Human fecal metabolites in patients with intracranial aneurysms, positive-ion LC-MS

Stool was collected within 48 hours of admission from patients with either a ruptured intracranial aneurysm (aneurysmal subarachnoid hemorrhage) or an unruptured aneurysm, and all samples are pooled here. Methanol extracts were profiled by untargeted reversed-phase LC-MS in positive ion mode, which favours amines, amino acids, dipeptides and lipids carrying a basic group. Much of the fecal metabolome reflects gut bacterial breakdown of dietary and host protein, bile and pigments.

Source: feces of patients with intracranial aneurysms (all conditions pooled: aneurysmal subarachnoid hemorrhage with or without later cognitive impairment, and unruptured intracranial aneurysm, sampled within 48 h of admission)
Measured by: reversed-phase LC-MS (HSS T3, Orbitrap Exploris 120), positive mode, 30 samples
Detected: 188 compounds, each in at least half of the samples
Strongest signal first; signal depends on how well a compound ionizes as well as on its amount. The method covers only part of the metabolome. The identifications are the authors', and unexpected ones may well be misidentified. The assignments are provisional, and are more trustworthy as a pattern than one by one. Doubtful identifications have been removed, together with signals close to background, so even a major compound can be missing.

5-Aminopentanoic acid
Urobilin
Isoleucine
Sphinganine
Proline
12-Ketodeoxycholic acid
Tyrosine
Glutamic acid
Valine
LPC 16:0
N-Acetylcadaverine
Choline
Nicotinic acid
Ile-Pro
Lysine
N-Acetylputrescine
Carnitine
GABA
Phytosphingosine
Pipecolic acid
Linoleic acid
N1-Acetylspermidine
6-Ketolithocholic acid
Uracil
N1,N8-Diacetylspermidine
Ala-Ala
Gly-Ile
Cadaverine
CAR 18:0
Indole-3-carboxaldehyde
Urocanic acid
Thiamine
Pantothenic acid
LPE 18:0
Methionine sulfoxide
N-Acetylmuramic acid
Val-Val
CAR 16:0
Phe-Pro
Serine
beta-Sitosterol
Gly-Leu
Chenodeoxycholic acid
Thr-Pro
Ile-Val
CAR 18:1
Gly-Pro
N-Acetyllysine
Aspartic acid
Histamine
Tyr-Pro
Gly-Val
Val-Leu
N-Acetylhistamine
3-Oxochol-4-en-24-oic acid
Dimethylarginine
Ala-Pro
LPC 18:1
Imidazolepropionic acid
LPC 18:2
Thr-Leu
Ser-Pro
Trigonelline
Glu-Val
PC 16:0_18:1
Ile-Met
Ornithine
Glu-Ile
Ser-Leu
4-Pyridoxic acid
Glu-Phe
Pheophorbide A
Ala-Val
N-Acetyltryptophan
Ile-Ile
Spermidine
Asn-Leu
Thr-Val
Trp-Pro
7,12-Dioxo-5beta-cholan-24-oic acid
Pyroglutamylvaline
Putrescine
Glycodeoxycholic acid
Creatine
N1,N12-Diacetylspermine
Phe-Leu
Asp-Pro
Tyramine
Gly-Phe
Val-Pro
9-OxoODE
Indole-3-propionic acid
LPC 17:0
Ala-Glu
Taurine
N6,N6,N6-Trimethyllysine
Phe-Val
Ser-Val
CAR 18:2
1,7-Dimethyluric acid
Ile-Glu
Epicoprostanol
Piperine
Val-Lys
Pro-Lys
CAR 14:0
Ile-Phe
Phenylacetylglutamine
Asp-Ile
Gln-Val
Ile-Thr
Ile-Asp
Arginine
N-Acetylphenylalanine
Deoxyadenosine
Glycocholic acid
Adenosine
Phenethylamine
Tyr-Leu
gamma-Glu-Met
3-Hydroxy-7,12-dioxocholanoic acid
Asp-Val
Phe-Ile
Lys-Ile
CAR 2:0
Gln-Leu
Gly-Tyr
N-Acetyltyrosine
Thr-Phe
Lys-Leu
Pro-Pro
Indolelactic acid
LPE 18:2
Gly-Trp
gamma-Glu-Tyr
Ser-Phe
Val-Tyr
12,13-DiHOME
DG 18:2_18:2
N-Acetylvaline
Leu-Arg
Asn-Phe
Tryptamine
Theophylline
Phe-Gly
Creatinine
Arg-Leu
Trp-Val
5-Hydroxytryptophan
DG 16:0_18:1
Gln-Phe
Cer 18:1;O2/16:0
LPC 15:0
Dihydrodaidzein
Val-Trp
Allantoin
Met-Val
Ala-Phe
Pyroglutamylproline
Lys-Tyr
Glycerol
Coproporphyrin
Xanthurenic acid
Phe-Phe
Theobromine
Lys-Val
Caffeine
Indole-3-carboxylic acid
3-Ureidoisobutyric acid
Dihydrothymine
pGlu-Phe
pGlu-Tyr
MG 16:0
Xanthosine
Asp-Tyr
Pro-Val
FA 20:3
Glu-Tyr
Quercetin
CAR 12:0
N1-Acetylspermine
MG 18:1
CAR 3:0
Ser-Tyr
CAR 8:0
Hippuric acid
CAR 10:0
3-Hydroxyisovalerylcarnitine

Products of bacterial protein fermentation stand out: 5-aminopentanoic acid, free branched-chain amino acids, proline, many dipeptides and acetylated polyamines such as N-acetylcadaverine and N-acetylputrescine. Urobilin, from bacterial reduction of bilirubin, and the secondary bile acid 12-ketodeoxycholic acid are also among the most intense signals. Samples come from acutely ill, hospitalized patients, and identities from this untargeted survey are putative.